== Nucleotides and flavins in cells of a co-evolved versus parental Lactiplantibacillus plantarum strain (isolate B4) ==

Lactiplantibacillus plantarum was repeatedly transferred in co-culture with a Saccharomyces cerevisiae strain that cannot make riboflavin, because its RIB4 and RIB5 genes were deleted. The co-culture was grown in a medium lacking riboflavin, so the yeast could grow only on vitamin released by the bacteria. A single bacterial isolate picked after this co-evolution was then grown alone, beside the parental strain, in chemically defined medium with amino acids. Washed cells were analysed with a targeted LC-MS panel covering riboflavin, FAD and purine and pyrimidine nucleotides; riboflavin is synthesized from GTP.

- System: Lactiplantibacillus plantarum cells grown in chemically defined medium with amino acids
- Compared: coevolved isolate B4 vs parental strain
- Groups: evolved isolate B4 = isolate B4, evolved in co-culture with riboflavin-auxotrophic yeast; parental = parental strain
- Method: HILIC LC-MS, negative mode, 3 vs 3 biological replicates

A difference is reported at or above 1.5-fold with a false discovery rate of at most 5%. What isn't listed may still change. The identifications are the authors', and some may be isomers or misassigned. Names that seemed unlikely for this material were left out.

Of 6 compounds tested, 2 were higher and 2 lower in “evolved isolate B4” than in “parental”.

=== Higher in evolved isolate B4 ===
Compound	Fold	Consistent replicates
Riboflavin	8.5x	3/3
FAD	2.6x	3/3

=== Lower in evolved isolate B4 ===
Metabolite	Fold	Consistent replicates
IMP	6.4x	3/3
AMP	6.1x	3/3

The evolved isolate holds more riboflavin and FAD, while AMP and IMP are lower. This pattern is consistent with flavin synthesis being raised in a strain selected for vitamin release. The evolved strain is a single clone carrying its own set of mutations, and other isolates from the same experiment show this pattern only weakly.